# PE 18:2_22:6

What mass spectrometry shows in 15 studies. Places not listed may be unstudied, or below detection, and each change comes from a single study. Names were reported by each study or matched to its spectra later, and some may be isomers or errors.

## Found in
- liver (Mus musculus) | 6 studies
- heart (Mus musculus) | 3 studies
- gingiva (Homo sapiens) | 1 study
- lung (Mus musculus) | 1 study
- inguinal white adipose tissue (Mus musculus) | 1 study
- colon (Mus musculus) | 1 study
- kidney (Mus musculus) | 1 study
- retina (Mus musculus) | 1 study

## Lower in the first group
- ischemia-reperfusion injury (45 days) vs uninjured, aged mice — kidneys of male C57BL/6J mice — 2× (n=3)
- oxygen-induced retinopathy vs normal development, postnatal day 12 — retinas of C57BL/6J mouse pups — 1.8× (n=6)
- oxygen-induced retinopathy vs normal development, postnatal day 15 — retinas of C57BL/6J mouse pups — 1.5× (n=6)